## Citramalic acid

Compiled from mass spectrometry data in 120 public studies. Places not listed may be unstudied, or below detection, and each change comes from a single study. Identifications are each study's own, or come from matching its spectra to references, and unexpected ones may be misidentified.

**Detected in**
• blood plasma (Homo sapiens)	12 studies
• feces (Homo sapiens)	11 studies
• urine (Homo sapiens)	8 studies
• feces (Mus musculus)	6 studies
• blood (Homo sapiens)	4 studies
• blood serum (Homo sapiens)	3 studies
• red blood cells (Homo sapiens)	3 studies
• rumen fluid (Bos taurus)	2 studies
• root (Glycine max)	2 studies
• liver (Mus musculus)	2 studies
• feces (Rattus norvegicus)	2 studies
• cultured cells (Schizosaccharomyces pombe)	2 studies
• cultured cells (Staphylococcus aureus)	2 studies
• leaf (Triticum aestivum)	2 studies
• wine (Vitis vinifera)	2 studies
• rhizosphere soil (microbial community with Salix matsudana)	2 studies
• leaf (Amaranthus caudatus)	1 study
• leaf (Amaranthus cruentus)	1 study
• leaf (Amaranthus hypochondriacus)	1 study
• shoot (Arabidopsis thaliana)	1 study
• leaf (Avena sativa)	1 study
• feces (Bos taurus)	1 study
• rectal contents (Bos taurus)	1 study
• leaf (Bougainvillea spectabilis)	1 study
• rectal contents (Capra hircus)	1 study
• rumen fluid (Capra hircus)	1 study
• leaf (Chimonobambusa quadrangularis)	1 study
• cultured cells (Chlamydomonas reinhardtii)	1 study
• fruit pith (Citrus reticulata)	1 study
• pistil (Clematis)	1 study
• cultured cells (Comamonas testosteroni)	1 study
• hypocotyl (Cucurbita moschata)	1 study
• root (Cucurbita pepo)	1 study
• intestinal contents (Cyprinus carpio)	1 study
• cultured cells (Escherichia coli)	1 study
• root (Fragaria x ananassa)	1 study
• cecal contents (Gallus gallus)	1 study
• feces (Gallus gallus)	1 study
• leaf (Ginkgo biloba)	1 study
• tempeh (Glycine max with Rhizopus sp.)	1 study
• leaf (Glycine max)	1 study
• seed (Glycine max)	1 study
• stem (Glycine max)	1 study
• HCCLM3 cells (Homo sapiens)	1 study
• colon (Homo sapiens)	1 study
• saliva (Homo sapiens)	1 study
• ascending aorta (Homo sapiens)	1 study
• beer residue (Hordeum vulgare with Triticum dicoccon)	1 study
• fruit pulp (Hylocereus monacanthus x Hylocereus undatus)	1 study
• shoot (Lotus burttii)	1 study
• shoot (Lotus corniculatus)	1 study
• shoot (Lotus japonicus)	1 study
• shoot (Lotus tenuis)	1 study
• flower bud (Malus domestica)	1 study
• leaf (Medicago sativa)	1 study
• dorsal skin (Mus musculus)	1 study
• colon contents (Mus musculus)	1 study
• blood serum (Mus musculus)	1 study
• cecal contents (Mus musculus)	1 study
• urine (Mus musculus)	1 study
• leaf (Nicotiana tabacum with Bacillus velezensis)	1 study
• leaf (Nicotiana tabacum)	1 study
• rumen fluid (Ovis aries)	1 study
• rhizome (Paris fargesii)	1 study
• rhizome (Paris forrestii)	1 study
• rhizome (Paris polyphylla)	1 study
• rhizome (Paris polyphylla var. yunnanensis)	1 study
• leaf (Populus deltoides)	1 study
• phloem (Populus deltoides)	1 study
• root (Populus tremula × Populus tremuloides)	1 study
• callus (Rhododendron bailiense)	1 study
• berry (Ribes nigrum)	1 study
• cultured cells (Saccharomyces cerevisiae)	1 study
• cultured cells (Salmonella enterica)	1 study
• shoot (Secale cereale)	1 study
• fruit (Solanum lycopersicum)	1 study
• whole plant (Spirodela polyrhiza)	1 study
• feces (Taeniopygia guttata)	1 study
• leaf (Vitis vinifera)	1 study
• pasture forage (microbial community)	1 study
• plastisphere (microbial community)	1 study

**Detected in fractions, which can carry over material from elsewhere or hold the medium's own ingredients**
• cultured cells, culture medium (Saccharomyces cerevisiae)	2 studies
• cell suspension culture, soluble fraction (Arabidopsis thaliana)	1 study
• cultured cells, culture medium (Bifidobacterium longum)	1 study
• root apoplastic fluid, culture medium (Brassica rapa with Pseudomonas sp.)	1 study
• flower, culture medium (Dendrobium officinale)	1 study
• cultured cells, culture medium (Enterococcus faecalis)	1 study
• cultured cells, culture medium (Enterococcus faecium)	1 study
• cultured cells, culture medium (Escherichia coli)	1 study
• red blood cells, erythrocytes (Homo sapiens)	1 study
• leaf apoplast, apoplastic fluid (Lactuca sativa with Escherichia coli)	1 study
• cultured cells, culture medium (Limosilactobacillus fermentum)	1 study
• root exudate, culture medium (Medicago sativa)	1 study
• cultured cells, culture medium (Rhizopus microsporus)	1 study
• cultured cells, culture medium (Staphylococcus epidermidis)	1 study
• cultured cells, culture medium (Staphylococcus saprophyticus)	1 study

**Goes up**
• thoracic aortic aneurysm vs non-diseased aorta, in surgically resected human ascending aorta tissue: 1.5× (n=21)
• persistent vs paroxysmal atrial fibrillation, in blood plasma of patients with atrial fibrillation: 1.6× (n=35)
• end-stage renal disease vs healthy, in blood serum of adults: 3.8× (n=68)
• infants vs their mothers, 3 months postpartum, in stool of human infants vs stool of postpartum mothers: 2.9× (n=41)
• paeonol 50 mg/kg vs vehicle, both with 3% DSS colitis, in feces of male BALB/c mice: 2.1× (n=7)
• paeonol 100 mg/kg vs vehicle, both with 3% DSS colitis, in feces of male BALB/c mice: 2.1× (n=8)
• inflammatory bowel disease vs healthy controls, in human feces: 4.9× (n=43)
• NaCl up to 150 mM vs no added salt, in shoots of Lotus burttii B303 plants: 1.8× (n=6)
• gradual NaCl stress up to 150 mM vs control, in shoots of Lotus japonicus MG-20 plants: 2.5× (n=6)
• gradual NaCl up to 150 mM vs no added salt, in shoots of Lotus japonicus MG-20 plants: 2.2× (n=6)

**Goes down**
• nitrogen deprivation 24 h vs 0 h, in cell-wall deficient Chlamydomonas reinhardtii CC-400 cw15 cells grown in light in TAP medium: 2.2× (n=3)
• esca scorched leaves vs healthy vines, in leaves of field-grown Vitis vinifera 'Malvasia Fina' vines: 1.9× (n=6)
• esca scorched vs chlorotic leaves, in leaves of field-grown Vitis vinifera 'Malvasia Fina' vines: 2.3× (n=6)
• prolonged 300 mM mannitol vs water, lhy-10 RNAi line, in roots of potted hybrid aspen (Populus tremula × P. tremuloides) plants: 1.7× (n=4)
• NaCl up to 150 mM vs no added salt, in shoots of Lotus filicaulis plants: 1.8× (n=6)
• NaCl up to 150 mM vs no added salt, in shoots of Lotus uliginosus var. LE G27 plants: 2× (n=6)
• gradual NaCl stress up to 150 mM vs control, in shoots of Lotus filicaulis plants: 2× (n=6)
• gradual NaCl up to 150 mM vs no added salt, in shoots of Lotus filicaulis plants: 2.7× (n=6)
• gradual NaCl up to 150 mM vs no added salt, in shoots of Lotus uliginosus LE G27 plants: 1.8× (n=5)

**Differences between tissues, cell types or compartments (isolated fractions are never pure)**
• plasma vs whole blood, in Homo sapiens: 2.5× lower (n=4)
• liver vs dorsal skin, both after ethanol alone, in Mus musculus: 3.9× lower (n=3)
• red blood cells vs plasma, after 10 h fasting, in Homo sapiens: 1.7× higher (n=4)
• red blood cell fraction vs plasma, in Homo sapiens: 3.1× higher (n=4)